**PE P-18:1_20:1**

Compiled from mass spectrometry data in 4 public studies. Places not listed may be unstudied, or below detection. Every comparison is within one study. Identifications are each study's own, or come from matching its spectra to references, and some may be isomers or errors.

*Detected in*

cerebral cortex (Homo sapiens) | 1 study
corpus callosum (Homo sapiens) | 1 study
brain (Mus musculus) | 1 study
blubber (Tursiops truncatus) | 1 study